## Serum metabolites of people with glucose and lipid metabolism disorders, negative-ion LC-MS

Serum was taken from patients with disordered glucose and lipid metabolism, a group that includes type 2 diabetes and dyslipidaemia, before they began treatment with JTTZF, a traditional Chinese herbal formula. Metabolites were extracted and profiled by untargeted reverse-phase liquid chromatography–mass spectrometry in negative-ion mode. The signal for each compound depends on how well it ionizes, so intensities rank detectability rather than concentration.

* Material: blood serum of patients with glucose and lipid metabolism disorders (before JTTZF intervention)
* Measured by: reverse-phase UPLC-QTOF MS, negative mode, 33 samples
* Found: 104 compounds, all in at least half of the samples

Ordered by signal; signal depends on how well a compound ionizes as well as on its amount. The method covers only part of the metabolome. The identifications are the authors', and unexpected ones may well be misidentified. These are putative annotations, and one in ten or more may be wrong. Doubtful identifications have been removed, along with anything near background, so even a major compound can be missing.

Rank	Molecule
1	Phenol sulfate
2	SM 18:1;O2/16:0
3	Uric acid
4	Androsterone sulfate
5	LPC 20:4
6	2-Hydroxybutyric acid
7	LPC 18:0
8	PC 40:6
9	Indoxyl sulfate
10	LPE 18:2
11	CMPF
12	Citric acid
13	Tryptophan
14	LPE 18:0
15	LPE 20:4
16	PC 16:0_20:5
17	LPE 22:6
18	LPC 20:3
19	LPC 20:5
20	Phenylacetylglutamine
21	Phenylalanine
22	Hippuric acid
23	Deoxycholic acid
24	LPE 16:0
25	Isocitric acid
26	3-Hydroxybutyric acid
27	LPI 18:1
28	PE P-16:0/22:6
29	Tyrosine
30	Indolelactic acid
31	LPE 18:1
32	Phe-Ile
33	PE 38:6
34	2-Hydroxyisocaproic acid
35	Threonic acid
36	PE 18:0_20:3
37	Uridine
38	PE 36:4
39	Glutamine
40	4-Hydroxyphenyllactic acid
41	Etiocholanolone glucuronide
42	PC 18:1_22:6
43	Malic acid
44	Phenyllactic acid
45	N-Acetylvaline
46	PC 32:2
47	N-Acetylphenylalanine
48	Xanthine
49	Tetradecanedioic acid
50	PE 16:0_22:5
51	LPC O-16:1
52	Inosine
53	N-Acetylleucine
54	Pantothenic acid
55	Glutamic acid
56	Sebacic acid
57	PE 18:0_20:4
58	Octadecanedioic acid
59	PE 38:5
60	Docosahexaenoic acid
61	1,7-Dimethyluric acid
62	Cholesterol sulfate
63	LPC O-16:0
64	Azelaic acid
65	PE 18:1_18:2
66	Glucose
67	Hexadecanedioic acid
68	Arachidonic acid
69	PE 34:2
70	Glyceric acid
71	PC 16:0_16:1
72	12-HETE
73	Taurine
74	Suberic acid
75	PC 15:0_18:2
76	PE P-16:0/20:5
77	Phe-Gly
78	Acetylglycine
79	gamma-Glu-Tyr
80	N-Acetyltyrosine
81	Pseudouridine
82	1-Methyluric acid
83	N-Acetylmethionine
84	Docosapentaenoic acid
85	Citrulline
86	p-Cresol glucuronide
87	Capric acid
88	gamma-Glu-Trp
89	13-HODE
90	Phosphate
91	Aspartic acid
92	Guanosine
93	N-Acetylaspartic acid
94	4-Pyridoxic acid
95	Leu-Ala
96	Allantoin
97	Fumaric acid
98	Cinnamoylglycine
99	4-Ethylphenyl sulfate
100	Serine
101	5-Acetylamino-6-amino-3-methyluracil
102	Indole-3-acetic acid
103	Indole-3-propionic acid
104	7-Methyluric acid

Gut-microbial conjugates and uraemic toxins rank high, including phenol sulfate, indoxyl sulfate, hippuric acid, phenylacetylglutamine and the furan fatty acid metabolite CMPF. 2-Hydroxybutyric acid, often linked to insulin resistance, and the ketone body 3-hydroxybutyric acid are also prominent. Lysophospholipids and sphingomyelin make up much of the lipid signal.